CL 68:5

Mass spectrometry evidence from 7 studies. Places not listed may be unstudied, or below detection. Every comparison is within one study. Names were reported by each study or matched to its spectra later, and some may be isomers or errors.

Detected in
  heart left ventricle (Homo sapiens) | 1 study
  skin fibroblasts (Homo sapiens) | 1 study
  esophageal squamous cell carcinoma cells (Homo sapiens) | 1 study
  C2C12 cells (Mus musculus) | 1 study
  heart (Mus musculus) | 1 study
  brown adipose tissue (Mus musculus) | 1 study
  RAW264.7 cells (Mus musculus) | 1 study
  cerebral cortex (Mus musculus) | 1 study

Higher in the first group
  mouse C2C12 cells; brown adipocyte-like differentiation (96 h) vs undifferentiated, wild type: 2.5x (n=3)
  heart of mice; Taz knockout vs wild type, both on control chow: 1.5x (n=6)
  heart of mice; nicotinamide riboside chow (8 weeks) vs control chow, Taz knockout: 1.9x (n=6)

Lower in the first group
  mouse C2C12 cells; Scd1 knockout vs wild type, both differentiated for 96 h: 1.7x (n=3)
  human skin fibroblasts; Barth syndrome (tafazzin-deficient) vs control fibroblasts: 5.6x (n=3)